# Liver lipid-related metabolites in mild to moderate hepatic steatosis versus healthy liver in laying hens (Gallus gallus)

Rhode Island Red hens aged 90 weeks were graded by liver histology for fat accumulation. Birds with mild to moderate steatosis (10–50% lipid droplet area) are compared here with birds with essentially none. Fatty acids, lysophospholipids, acylcarnitines and related metabolites were measured by targeted reversed-phase LC-MS/MS.

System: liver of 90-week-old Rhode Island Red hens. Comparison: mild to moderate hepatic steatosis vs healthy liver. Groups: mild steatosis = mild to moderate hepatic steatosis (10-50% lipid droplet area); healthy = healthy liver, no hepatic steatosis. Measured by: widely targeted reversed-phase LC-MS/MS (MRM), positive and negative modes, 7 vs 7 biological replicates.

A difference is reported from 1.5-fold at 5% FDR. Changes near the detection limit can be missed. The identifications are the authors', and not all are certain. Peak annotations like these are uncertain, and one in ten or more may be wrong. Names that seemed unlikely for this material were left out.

Of 67 compounds compared, 4 were higher and 3 lower in “mild steatosis” than in “healthy”.

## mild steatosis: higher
compound	fold change	consistent replicates
Asp-Tyr	2.2×	7/7
Ile-Asp	2.1×	7/7
FA 16:1	1.6×	7/7
N-Acetylphenylalanine	1.6×	7/7

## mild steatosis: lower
metabolite	fold change	consistent replicates
CAR 4:0	17×	7/7
Sphingosine	2.3×	6/7
LPC O-16:0	1.5×	7/7

Butyrylcarnitine (CAR 4:0) falls about 17-fold in the fatty livers. Sphingosine and LPC O-16:0 are also lower, while palmitoleic acid (FA 16:1) is modestly higher. A fall in short-chain acylcarnitines fits the reduced fatty acid oxidation reported for steatotic livers in this population.